== Ala-Glu ==

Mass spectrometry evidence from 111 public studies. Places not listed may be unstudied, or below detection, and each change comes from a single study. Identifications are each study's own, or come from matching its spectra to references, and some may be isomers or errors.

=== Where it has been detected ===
feces (Homo sapiens)  14 studies
feces (Mus musculus)  12 studies
cecal contents (Mus musculus)  5 studies
liver (Mus musculus)  5 studies
colon contents (Mus musculus)  3 studies
cultured cells (Escherichia coli)  2 studies
cecal contents (Gallus gallus)  2 studies
seminal plasma (Homo sapiens)  2 studies
tumor-associated macrophages (Mus musculus)  2 studies
hippocampus (Mus musculus)  2 studies
blood serum (Mus musculus)  2 studies
colon (Mus musculus)  2 studies
cultured cells (Staphylococcus aureus)  2 studies
intestinal contents (Acrossocheilus fasciatus)  1 study
cultured cells (Aeromonas veronii)  1 study
whole body (Anopheles coluzzii with Plasmodium falciparum)  1 study
fruiting body (Auricularia heimuer)  1 study
cultured cells (Auxenochlorella pyrenoidosa)  1 study
cultured cells (Bacillus siamensis)  1 study
cultured cells (Bacteria)  1 study
whole larva (Bombyx mori)  1 study
rumen fluid (Bos taurus)  1 study
pericarp (Capsicum annuum)  1 study
seed (Capsicum annuum)  1 study
placenta (Capsicum annuum)  1 study
calyx (Capsicum annuum)  1 study
antler tip mesenchyme (Cervus nippon)  1 study
intestine (Ctenopharyngodon idella)  1 study
intestinal contents (Cyprinus carpio)  1 study
intestine (Danio rerio)  1 study
head (Drosophila melanogaster)  1 study
gut (Eisenia fetida)  1 study
liver (Gallus gallus)  1 study
blood serum (Homo sapiens)  1 study
bronchoalveolar lavage fluid (Homo sapiens with Mycoplasma pneumoniae)  1 study
vaginal secretion (Homo sapiens)  1 study
AGS cells (Homo sapiens)  1 study
saliva (Homo sapiens)  1 study
A2780/DDP cells (Homo sapiens)  1 study
H1975 cells (Homo sapiens)  1 study
colorectum (Homo sapiens)  1 study
cultured cells (Komagataella phaffii)  1 study
heart left ventricle (Mus musculus)  1 study
feces (Mus musculus with Rhizopus microsporus)  1 study
hepatocellular carcinoma (Mus musculus)  1 study
frontal lobe (Mus musculus)  1 study
blood plasma (Mus musculus)  1 study
brain (Mus musculus)  1 study
intestine (Mus musculus)  1 study
intestinal contents (Mus musculus)  1 study
colorectal tumor (Mus musculus)  1 study
colonic contents (Mus musculus)  1 study
stomach (Mus musculus)  1 study
kidney (Mus musculus)  1 study
NIH-3T3 cells (Mus musculus)  1 study
cultured cells (Nostoc sp.)  1 study
longissimus dorsi muscle (Oryctolagus cuniculus)  1 study
rumen fluid (Ovis aries)  1 study
feces (Ovis aries)  1 study
gill (Penaeus vannamei)  1 study
cultured cells (Proteus mirabilis)  1 study
blood serum (Rattus norvegicus)  1 study
brain (Rattus norvegicus)  1 study
liver (Rattus norvegicus)  1 study
feces (Rattus norvegicus)  1 study
cecal contents (Rattus norvegicus)  1 study
left ventricle (Rattus norvegicus)  1 study
feces (Rhinolophus ferrumequinum)  1 study
cultured cells (Salmonella enterica)  1 study
intestine (Seriola dumerili)  1 study
cultured cells (Streptomyces virginiae)  1 study
biceps femoris muscle (Sus scrofa)  1 study
colon contents (Sus scrofa)  1 study
bloodstream form (Trypanosoma brucei)  1 study

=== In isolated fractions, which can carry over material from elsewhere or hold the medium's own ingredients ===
cell suspension culture, soluble fraction (Arabidopsis thaliana)  1 study
cultured cells, extracellular vesicles (Bacillus subtilis)  1 study
cultured cells, culture medium (Enterococcus faecium)  1 study
cultured cells, outer membrane vesicles (Escherichia coli)  1 study
cultured cells, outer membrane vesicles (Lactococcus lactis)  1 study
cultured cells, culture medium (Limosilactobacillus fermentum)  1 study
cultured cells, culture medium (Pseudarthrobacter oxydans)  1 study
cultured cells, culture medium (Rhizopus microsporus)  1 study
synthetic bacterial community culture, culture medium (microbial community)  1 study

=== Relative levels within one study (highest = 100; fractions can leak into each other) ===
Capsicum annuum: pericarp 100, placenta 12, seed 8, calyx 7, down to fruit stalk 1

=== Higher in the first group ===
cisplatin-resistant human A2780/DDP ovarian cancer cells; cisplatin (10 µM, 24 h) vs control: 4.6-fold (n=3)
mycelium of Streptomyces strain KH13 (Streptomyces virginiae) scraped from CPDA plates; confrontation culture with fungal pathogen vs KH13 grown alone: 4.9-fold (n=3)
Staphylococcus aureus ATCC 13565 cells grown in tryptic soy broth to mid-exponential phase; β-eudesmol (0.5x MIC, 2 h) vs DMSO vehicle: 2.9-fold (n=3)

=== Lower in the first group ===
cultured bloodstream-form Trypanosoma brucei Lister 427 cells; acoziborole-resistant (drug withdrawn 48 h) vs wild type, both without drug: 2-fold (n=4)
cultured bloodstream-form Trypanosoma brucei Lister 427 cells; acoziborole-resistant vs wild type, both with acoziborole: 1.6-fold (n=4)

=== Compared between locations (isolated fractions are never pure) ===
Capsicum annuum; calyx vs pericarp: 8.6-fold lower (n=3)
Capsicum annuum; stipe vs calyx: 26-fold lower (n=3)
Capsicum annuum; placenta vs pericarp: 5.9-fold lower (n=3)
Capsicum annuum; seed vs pericarp: 9.4-fold lower (n=3)